Brain phospholipids of C57BL/6J mice at 32 versus 4 weeks of age

Whole brains of C57BL/6J mice aged 32 weeks were compared with those of 4-week-old mice, using reversed-phase UPLC-MS/MS lipidomics in negative ion mode with absolute quantification. The 4-week brain is still developing and actively myelinating, so differences reflect both maturation and early adult aging. Brains were rinsed to remove excess blood before extraction.

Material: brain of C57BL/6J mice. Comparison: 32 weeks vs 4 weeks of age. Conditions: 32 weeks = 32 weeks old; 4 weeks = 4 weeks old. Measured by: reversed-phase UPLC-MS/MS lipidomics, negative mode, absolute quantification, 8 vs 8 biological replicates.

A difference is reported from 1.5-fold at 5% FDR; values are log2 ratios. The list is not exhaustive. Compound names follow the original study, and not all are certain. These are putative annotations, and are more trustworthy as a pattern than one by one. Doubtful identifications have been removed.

Of 66 compounds compared, 1 was higher and none lower in “32 weeks” than in “4 weeks”.

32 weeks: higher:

| molecule | log2 fold change | replicates agreeing | q |
| --- | --- | --- | --- |
| LPE P-18:1 | +1.3 | 8/8 | 0.004 |

The lyso-plasmalogen LPE P-18:1 is 2.5-fold higher in the older brains; its level rises progressively from 4 through 52 weeks. Plasmalogens are enriched in myelin, so this change may relate to continued myelin accumulation rather than aging alone.